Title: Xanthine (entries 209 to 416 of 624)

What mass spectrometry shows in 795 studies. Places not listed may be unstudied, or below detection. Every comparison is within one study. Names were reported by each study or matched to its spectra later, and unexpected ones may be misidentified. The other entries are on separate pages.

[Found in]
• Huh7 cells (Homo sapiens)	1 study
• H1792 cells (Homo sapiens)	1 study
• bronchoalveolar lavage fluid (Homo sapiens)	1 study
• colostrum (Homo sapiens)	1 study
• U2OS cells (Homo sapiens)	1 study
• dried blood spot (Homo sapiens)	1 study
• diabetic foot ulcer (Homo sapiens with Staphylococcus aureus)	1 study
• AGS cells (Homo sapiens)	1 study
• colon (Homo sapiens)	1 study
• left atrial appendage (Homo sapiens)	1 study
• monocytes (Homo sapiens)	1 study
• nasal mucosa (Homo sapiens)	1 study
• skin fibroblasts (Homo sapiens)	1 study
• tear fluid (Homo sapiens)	1 study
• platelets (Homo sapiens)	1 study
• A549 cells (Homo sapiens with Alphainfluenzavirus influenzae)	1 study
• glioma cells (Homo sapiens)	1 study
• pluripotent stem cells (Homo sapiens)	1 study
• definitive endoderm (Homo sapiens)	1 study
• kidney (Homo sapiens)	1 study
• biliary organoids (Homo sapiens)	1 study
• Hep3B cells (Homo sapiens)	1 study
• podocytes (Homo sapiens)	1 study
• gastric cancer cell lines (Homo sapiens)	1 study
• AGS cells (Homo sapiens with Helicobacter pylori)	1 study
• corneal epithelial cells (Homo sapiens)	1 study
• corneal epithelial cells (Homo sapiens with Panax notoginseng)	1 study
• A2780/DDP cells (Homo sapiens)	1 study
• breast (Homo sapiens)	1 study
• bronchial epithelial lining fluid (Homo sapiens)	1 study
• Ramos cells (Homo sapiens)	1 study
• colorectal cancer organoids (Homo sapiens)	1 study
• B cells (Homo sapiens)	1 study
• B cells (Homo sapiens with Human gammaherpesvirus 4)	1 study
• PC-3M cells (Homo sapiens)	1 study
• skin (Homo sapiens)	1 study
• patient-derived xenograft tumor (Homo sapiens with Mus musculus)	1 study
• breast tumor (Homo sapiens)	1 study
• meconium (Homo sapiens)	1 study
• leukocytes (Homo sapiens)	1 study
• cerebrospinal fluid (Homo sapiens with Trypanosoma brucei)	1 study
• blood plasma (Homo sapiens with Trypanosoma brucei)	1 study
• oropharynx (Homo sapiens)	1 study
• SCC13 cells (Homo sapiens)	1 study
• semen (Homo sapiens)	1 study
• activated T cells (Homo sapiens)	1 study
• milk (Homo sapiens)	1 study
• glioblastoma xenograft (Homo sapiens with Mus musculus)	1 study
• nasal mucus (Homo sapiens)	1 study
• H9 embryonic stem cells (Homo sapiens)	1 study
• ascending aorta (Homo sapiens)	1 study
• colorectum (Homo sapiens)	1 study
• OVCAR-8 cells (Homo sapiens)	1 study
• 786-O cells (Homo sapiens)	1 study
• pancreas (Homo sapiens)	1 study
• Panc 10.05 cells (Homo sapiens)	1 study
• HepG2 cells (Homo sapiens)	1 study
• ISE6 cells (Ixodes scapularis)	1 study
• ISE6 cells (Ixodes scapularis with Anaplasma phagocytophilum)	1 study
• ISE6 cells (Ixodes scapularis with Borrelia burgdorferi)	1 study
• ISE6 cells (Ixodes scapularis with Rickettsia buchneri)	1 study
• leaf (Kandelia obovata)	1 study
• mycelium (Kitasatospora aureofaciens)	1 study
• cultured cells (Komagataella phaffii)	1 study
• promastigotes (Leishmania donovani)	1 study
• promastigotes (Leishmania lainsoni)	1 study
• axenic amastigotes (Leishmania lainsoni)	1 study
• aerial parts (Limoniastrum monopetalum)	1 study
• hemolymph plasma (Litopenaeus vannamei with Vibrio parahaemolyticus)	1 study
• bud (Lycium barbarum)	1 study
• forewing (Lycorma delicatula)	1 study
• anterior insular cortex (Macaca fascicularis)	1 study
• parietal cortex (Macaca fascicularis)	1 study
• primary visual cortex (Macaca fascicularis)	1 study
• hemolymph (Macrobrachium rosenbergii)	1 study
• root (Medicago sativa)	1 study
• leaf (Medicago sativa)	1 study
• seed (Medicago truncatula)	1 study
• cultured cells (Mesotaenium endlicherianum)	1 study
• cultured cells (Micromonas pusilla)	1 study
• intestinal contents (Micropterus salmoides)	1 study
• blood serum (Moschus berezovskii)	1 study
• glioblastoma (Mus musculus)	1 study
• cecal contents (Mus musculus with Clostridioides difficile)	1 study
• chondrocytes (Mus musculus)	1 study
• duodenal contents (Mus musculus)	1 study
• jejunal contents (Mus musculus)	1 study
• ileal contents (Mus musculus)	1 study
• feces (Mus musculus with Romboutsia ilealis)	1 study
• lung (Mus musculus with Aspergillus fumigatus)	1 study
• brown adipocytes (Mus musculus)	1 study
• sperm (Mus musculus)	1 study
• bone marrow-derived dendritic cells (Mus musculus)	1 study
• oral squamous cell carcinoma (Mus musculus)	1 study
• femur (Mus musculus)	1 study
• heart left ventricle (Mus musculus)	1 study
• feces (Mus musculus with Rhizopus microsporus)	1 study
• RAW264.7 cells (Mus musculus)	1 study
• hepatocellular carcinoma (Mus musculus)	1 study
• jejunum (Mus musculus)	1 study
• medial prefrontal cortex (Mus musculus)	1 study
• BV-2 cells (Mus musculus)	1 study
• feces (Mus musculus with Limosilactobacillus fermentum)	1 study
• 4T1 tumor (Mus musculus)	1 study
• MSIE cells (Mus musculus)	1 study
• feces (Mus musculus with Saccharomyces boulardii)	1 study
• intestine (Mus musculus)	1 study
• liver tumor (Mus musculus)	1 study
• colorectal tumor (Mus musculus)	1 study
• subcutaneous adipose tissue (Mus musculus)	1 study
• colonic contents (Mus musculus)	1 study
• gut contents (Mus musculus)	1 study
• intestinal contents (Mus musculus with Escherichia coli)	1 study
• stomach (Mus musculus)	1 study
• NIH-3T3 cells (Mus musculus)	1 study
• small intestinal content (Mus musculus)	1 study
• lens fiber cells (Mus musculus)	1 study
• epididymal white adipose tissue (Mus musculus)	1 study
• visceral white adipose tissue (Mus musculus)	1 study
• urine (Mus musculus)	1 study
• embryonic stem cells (Mus musculus)	1 study
• prostate (Mus musculus)	1 study
• placenta (Mus musculus)	1 study
• fetal serum (Mus musculus)	1 study
• Th1 cells (Mus musculus)	1 study
• entorhinal cortex (Mus musculus)	1 study
• primary visual cortex (Mus musculus)	1 study
• embryonic fibroblasts (Mus musculus)	1 study
• macrophages (Mus musculus)	1 study
• striatum (Mus musculus)	1 study
• articular cartilage (Mus musculus)	1 study
• bone marrow stromal cells (Mus musculus)	1 study
• bone marrow monocytes (Mus musculus)	1 study
• cultured cells (Mycobacterium tuberculosis)	1 study
• leaf (Nicotiana benthamiana)	1 study
• leaf (Nicotiana tabacum with Bacillus velezensis)	1 study
• cultured cells (Nostoc sp.)	1 study
• blood serum (Oreochromis niloticus)	1 study
• blood plasma (Oryctolagus cuniculus)	1 study
• longissimus dorsi muscle (Oryctolagus cuniculus)	1 study
• abdominal aorta (Oryctolagus cuniculus)	1 study
• colonic contents (Ovis aries)	1 study
• feces (Ovis aries)	1 study
• rumen contents (Ovis aries)	1 study
• feces (Panthera tigris altaica)	1 study
• gill (Penaeus vannamei)	1 study
• mycelium (Penicillium italicum)	1 study
• hemolymph (Plagiodera versicolora)	1 study
• leaf (Populus deltoides)	1 study
• phloem (Populus deltoides)	1 study
• cultured cells (Prochlorococcus marinus)	1 study
• root (Prunus mume with Prunus persica)	1 study
• root (Prunus mume)	1 study
• cultured cells (Prymnesium polylepis)	1 study
• cultured cells (Pseudomonas aeruginosa)	1 study
• cultured cells (Pseudomonas protegens)	1 study
• blood plasma (Rattus norvegicus)	1 study
• brain (Rattus norvegicus)	1 study
• colon (Rattus norvegicus)	1 study
• kidney (Rattus norvegicus)	1 study
• intestinal contents (Rattus norvegicus)	1 study
• urine (Rattus norvegicus)	1 study
• left ventricle (Rattus norvegicus)	1 study
• NRK-49F cells (Rattus norvegicus)	1 study
• feces (Rhinolophus ferrumequinum)	1 study
• cultured cells (Ruegeria pomeroyi)	1 study
• bark (Salix integra)	1 study
• bark (Salix miyabeana)	1 study
• flower (Salix songarica)	1 study
• leaf (Salix songarica)	1 study
• bark (Salix × jiangsuensis)	1 study
• gill (Scapharca subcrenata)	1 study
• intestine (Seriola dumerili)	1 study
• intestinal contents (Siniperca chuatsi)	1 study
• leaf (Solanum lycopersicum)	1 study
• root tip (Solanum lycopersicum)	1 study
• fruit (Solanum lycopersicum)	1 study
• leaf (Solanum tuberosum)	1 study
• whole plant (Spirodela polyrhiza)	1 study
• cultured cells (Streptococcus pneumoniae)	1 study
• cultured cells (Streptomyces ambofaciens)	1 study
• cultured cells (Streptomyces clavuligerus)	1 study
• cultured cells (Streptomyces virginiae)	1 study
• embryo (Strongylocentrotus purpuratus)	1 study
• Sertoli cells (Sus scrofa)	1 study
• biceps femoris muscle (Sus scrofa)	1 study
• endometrium (Sus scrofa)	1 study
• colon contents (Sus scrofa)	1 study
• jejunum (Sus scrofa)	1 study
• placenta (Sus scrofa)	1 study
• liver (Sus scrofa)	1 study
• sausage (Sus scrofa)	1 study
• immature Sertoli cells (Sus scrofa)	1 study
• ileum (Sus scrofa)	1 study
• jejunal contents (Sus scrofa)	1 study
• IPEC-J2 cells (Sus scrofa)	1 study
• IPEC-J2 cells (Sus scrofa with Porcine epidemic diarrhea virus)	1 study
• IPEC-J2 cells (Sus scrofa with Rotavirus A)	1 study
• IPEC-J2 cells (Sus scrofa with Rotavirus A with Porcine epidemic diarrhea virus)	1 study
• cultured cells (Synechococcus sp.)	1 study
• pupa (Telenomus remus)	1 study
• cultured cells (Thalassiosira pseudonana)	1 study
• feces (Trachemys scripta elegans)	1 study
• fruiting body (Tremella fuciformis)	1 study
• anther (Triticum aestivum with Fusarium graminearum)	1 study
• leaf (Triticum aestivum)	1 study
• grain (Triticum aestivum)	1 study
• semen (Tursiops truncatus)	1 study